Metabolites in ethyl acetate extracts of LB supernatants from synthetic Bacillus communities

An eight-member community of Bacillus and related strains, drawn from the bacteria shared across soil, roots and shoots of a rice–duckweed farming system, was grown in LB broth at 28 °C. Cultures of the full community and of versions each missing one member were spun to remove cells. The cell-free supernatants were extracted with acidified ethyl acetate and profiled by untargeted reverse-phase LC-MS. This page pools all of these communities. LB is built from tryptone and yeast extract, so medium-derived amino acids and peptides appear alongside compounds the bacteria release.

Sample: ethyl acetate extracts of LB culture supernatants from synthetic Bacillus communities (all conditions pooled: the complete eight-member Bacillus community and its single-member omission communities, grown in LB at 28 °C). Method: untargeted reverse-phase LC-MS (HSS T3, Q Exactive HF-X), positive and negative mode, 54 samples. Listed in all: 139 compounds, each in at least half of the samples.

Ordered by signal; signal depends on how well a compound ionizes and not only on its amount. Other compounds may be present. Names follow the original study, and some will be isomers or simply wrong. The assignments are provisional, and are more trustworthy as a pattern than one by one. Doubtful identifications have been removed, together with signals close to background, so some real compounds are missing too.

1. LPE 15:0
2. Bacilysocin
3. LPG 14:0
4. PG 15:0_15:0
5. Leucine
6. LPE 14:0
7. Cyclo(Gly-Pro)
8. Tyrosine
9. Hypoxanthine
10. Xanthine
11. Proline
12. Glutamic acid
13. Methionine
14. N6-Acetyllysine
15. LPE 16:0
16. Citrulline
17. LPG 16:0
18. Ala-Val
19. Glucose
20. Adenosine
21. 5-Aminolevulinic acid
22. N-Acetylphenylalanine
23. Inosine
24. Spermidine
25. Uracil
26. N1-Acetylspermidine
27. FAD
28. LPE 17:0
29. Glu-Asn
30. 2-Hydroxy-3-methylpentanoic acid
31. PE 15:0_15:0
32. Ketoleucine
33. Cadaverine
34. Tryptophan
35. 4-Hydroxyphenyllactic acid
36. 2-Hydroxyisocaproic acid
37. Aspartic acid
38. UMP
39. LPG 17:0
40. Asp-Ile
41. GABA
42. Malic acid
43. Pro-Asn
44. Pyroglutamic acid
45. N-Acetylalanine
46. Guanine
47. N-Acetyltyrosine
48. Anthranilic acid
49. Phenylalanine
50. GMP
51. Thymidine
52. Asp-Leu
53. FMN
54. Glyceric acid
55. Asp-Arg
56. Gln-Glu
57. Cyclo(Ala-Pro)
58. Ala-Glu
59. Gln-Ala
60. Pantothenic acid
61. Cyclo(Leu-Pro)
62. Carbamoylaspartic acid
63. Glycine
64. Val-Ser
65. Leu-Asp
66. 2-Hydroxy-3-methylbutyric acid
67. N2-Acetylornithine
68. Orotic acid
69. Putrescine
70. Asp-Gly
71. Phosphoenolpyruvic acid
72. Lumichrome
73. Arg-Asp
74. O-Acetylhomoserine
75. 4-Aminobenzoic acid
76. 5-Methyluridine
77. Thiamine
78. Ala-Gln
79. Glu-Arg
80. Phe-Asp
81. Glu-Phe
82. Pyridoxine
83. Leu-Ser
84. Diaminopimelic acid
85. Ile-Glu
86. Leu-Glu
87. Lys-Leu
88. Gln-Ile
89. Arg-Leu
90. Indole-3-acetic acid
91. Thymine
92. Ser-Val
93. Asp-Val
94. Glutamine
95. Pro-Val
96. Gly-Arg
97. Glu-Lys
98. Pro-Pro
99. Ala-Ile
100. 2-Aminoadipic acid
101. Arg-Ala
102. Ala-Leu
103. Glu-Gly
104. Histidine
105. Asp-Met
106. Lys-Gly
107. Phe-Gly
108. 3-Hydroxymyristic acid
109. Val-Glu
110. Threonine
111. Cytosine
112. Leu-Ala
113. Gly-Leu
114. Indole-3-carboxaldehyde
115. Val-Ile
116. Val-Val
117. Phe-Ser
118. Ser-Leu
119. Glu-Ile
120. Ile-Leu
121. Tyr-Ile
122. Ile-Phe
123. N-Acetylvaline
124. Trp-Glu
125. Phe-Pro
126. Homoserine
127. Lys-Ala
128. Val-Pro
129. Val-Phe
130. Urocanic acid
131. Asn-Phe
132. Choline
133. Met-Leu
134. Leu-Thr
135. Arg-Phe
136. Phe-Gln
137. Lys-Phe
138. Quinolinic acid
139. Dipicolinic acid

Lysophospholipids carry most of the signal at the top, including lyso-PE and lyso-PG with 15:0 and 14:0 chains and the lyso-PG antibiotic bacilysocin. Chains like these, odd-numbered ones especially, are expected from the branched-chain fatty acids that dominate Bacillus membranes. The many free amino acids and short dipeptides most likely come largely from the peptone-rich medium, and the spore component dipicolinic acid was also detected.